Title: TG 16:1_38:2

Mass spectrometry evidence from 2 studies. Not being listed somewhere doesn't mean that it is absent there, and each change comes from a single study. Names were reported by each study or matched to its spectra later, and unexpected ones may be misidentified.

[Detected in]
breast cancer cell lines (Homo sapiens)	1 study
EO771 cells (Mus musculus)	1 study

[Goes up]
palmitoleic acid (5 µM, 2 days) vs DMSO — mouse EO771 breast cancer cells — 24× (n=3)